4-Hydroxyphenylacetoylcarnitine

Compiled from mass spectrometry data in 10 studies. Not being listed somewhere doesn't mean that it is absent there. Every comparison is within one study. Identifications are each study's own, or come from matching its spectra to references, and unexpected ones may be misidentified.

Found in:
* blood plasma (Homo sapiens) — 6 studies
* urine (Homo sapiens) — 3 studies
* blood serum (Homo sapiens) — 1 study